**Metabolite changes in human corneal epithelial cells after blue-light exposure**

Cultured human corneal epithelial cells were exposed to blue light as a model of corneal damage from prolonged use of digital devices. Blue light is thought to harm these cells through oxidative stress, mitochondrial dysfunction, inflammation and apoptosis. Exposed cells were compared with unexposed controls by untargeted reverse-phase liquid chromatography–mass spectrometry.

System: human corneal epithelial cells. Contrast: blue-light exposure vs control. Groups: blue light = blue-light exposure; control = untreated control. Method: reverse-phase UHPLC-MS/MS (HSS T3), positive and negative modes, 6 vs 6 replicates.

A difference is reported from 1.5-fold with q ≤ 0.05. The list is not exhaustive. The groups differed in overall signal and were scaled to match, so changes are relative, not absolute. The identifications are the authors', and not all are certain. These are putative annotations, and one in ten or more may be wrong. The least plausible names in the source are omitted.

Of 134 compounds tested, 4 were higher and 13 lower in “blue light” than in “control”.

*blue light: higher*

| metabolite | fold change | same direction in |
| --- | --- | --- |
| Pro-Hyp | 12× | 6/6 |
| Citric acid | 2.3× | 6/6 |
| Glycerophosphocholine | 1.8× | 6/6 |
| Glutathione disulfide | 1.8× | 6/6 |

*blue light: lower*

| name | fold change | same direction in |
| --- | --- | --- |
| Palmitoylethanolamide | 2.4× | 6/6 |
| N-Acetylneuraminic acid | 2× | 6/6 |
| CAR 18:1 | 2× | 6/6 |
| LPC 16:1 | 2× | 5/6 |
| CAR 2:0 | 1.9× | 6/6 |
| CAR 6:0 | 1.8× | 6/6 |
| LPC 18:1 | 1.8× | 6/6 |
| N6-Acetyllysine | 1.8× | 6/6 |
| LPC 14:0 | 1.6× | 6/6 |
| Cysteine-glutathione disulfide | 1.6× | 6/6 |
| Taurine | 1.6× | 6/6 |
| LPE 16:1 | 1.5× | 6/6 |
| Nicotinamide | 1.5× | 6/6 |

Glutathione disulfide, the oxidized form of glutathione, rises after exposure, which fits oxidative stress. Short-, medium- and long-chain acylcarnitines (CAR 2:0, 6:0, 18:1) and several lysophosphatidylcholines fall. The dipeptide Pro-Hyp shows by far the largest increase.